**Metabolites detected in roots of Oldenlandia diffusa**

Oldenlandia diffusa (also known as Hedyotis diffusa) is a small annual herb of the coffee family, Rubiaceae, and is widely used in traditional Chinese medicine. Plants grown in a nursery in Hubei, China, were harvested at flowering, and their roots were cut at the stem junction, freeze-dried and extracted in 70% methanol. The extracts were profiled by widely targeted liquid chromatography–tandem mass spectrometry in negative ion mode, using multiple reaction monitoring against a library of plant metabolites.

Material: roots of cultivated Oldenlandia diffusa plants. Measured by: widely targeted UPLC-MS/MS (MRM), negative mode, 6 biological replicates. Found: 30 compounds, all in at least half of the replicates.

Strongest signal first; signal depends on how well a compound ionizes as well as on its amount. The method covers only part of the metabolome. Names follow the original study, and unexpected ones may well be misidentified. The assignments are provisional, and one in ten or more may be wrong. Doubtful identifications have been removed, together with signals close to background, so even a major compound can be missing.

Deacetylasperuloside; Asperulosidic acid; 4-Hydroxybenzoic acid; 1-O-p-Coumaroyl-beta-D-glucose: found in 5 of 6; 2-Hydroxy-3-hydroxymethylanthraquinone; 1-(4-Hydroxybenzoyl)glucose; Rubiadin; 2-Hydroxy-3-methylanthraquinone; Deacetylasperulosidic acid; Ursolic acid (tentative); Deacetylasperulosidic acid methyl ester; Monotropein; Lucidin; Alizarin (tentative).
4-Hydroxybenzoic acid glucoside; 4-Hydroxybenzaldehyde; Rutin; Loganic acid; Syringic acid; Phenylacetic acid; Protocatechuic acid (tentative); 6-O-p-Coumaroylscandoside methyl ester; Quinolinic acid; Phosphoethanolamine; 1-O-Vanilloylglucose; Vanillic acid; Sinapic acid; Asperulosidic acid methyl ester.
Hedyotisol A (tentative); Hedyotisol B (tentative).

Asperuloside-type iridoid glycosides lead the list, with deacetylasperuloside and asperulosidic acid at the top. Anthraquinones typical of Rubiaceae roots, such as 2-hydroxy-3-hydroxymethylanthraquinone, rubiadin and 2-hydroxy-3-methylanthraquinone, are also prominent. Signal in this kind of assay depends on how well each compound ionizes, so the order between different compounds is only approximate.